Isolithocholic acid

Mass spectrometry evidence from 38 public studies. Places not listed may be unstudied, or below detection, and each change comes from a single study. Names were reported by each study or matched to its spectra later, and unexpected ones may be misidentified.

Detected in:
* feces (Homo sapiens); 11 studies
* feces (Mus musculus); 10 studies
* cecal contents (Mus musculus); 5 studies
* blood plasma (Homo sapiens); 2 studies
* colon contents (Mus musculus); 2 studies
* cecal contents (Gallus gallus); 1 study
* meconium (Homo sapiens); 1 study
* blood serum (Homo sapiens); 1 study
* hepatocellular carcinoma (Mus musculus); 1 study
* colon (Mus musculus); 1 study
* gut contents (Mus musculus); 1 study
* feces (Rattus norvegicus); 1 study
* feces (Sus scrofa); 1 study

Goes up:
* Guanxinning tablet (600 mg/kg/d, 6 weeks) vs vehicle, both on a high-fat diet — cecal contents of male ICR mice — 5.3x (n=6)
* Lactobacillus xujianguonis HT111-2 vs no treatment, both with DSS colitis — cecal contents of female C57BL/6N mice — 5.3x (n=6)
* DSS-induced colitis vs healthy control — colon tissue of male C57BL/6 mice — 3.5x (n=6)
* 1% mucin in drinking water (1 month) vs normal water — feces of male C57BL/6N mice — 3x (n=5)
* paeonol 50 mg/kg vs vehicle, both with 3% DSS colitis — feces of male BALB/c mice — 33x (n=7)
* paeonol 100 mg/kg vs vehicle, both with 3% DSS colitis — feces of male BALB/c mice — 30x (n=8)

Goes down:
* DSS-induced colitis vs normal control — cecal contents of female C57BL/6N mice — 5.5x (n=6)
* antibiotics vs untreated, both on high-fat diet for 56 days — caecal content of male C57BL/6J mice — 15x (n=7)
* antibiotic treatment vs none, both PRV-infected (2 dpi) — feces of mice — 7.7x (n=4)
* 3% DSS colitis (7 days) vs untreated control — feces of male BALB/c mice — 57x (n=8)
* inflammatory bowel disease vs healthy controls — human feces — 10x (n=43)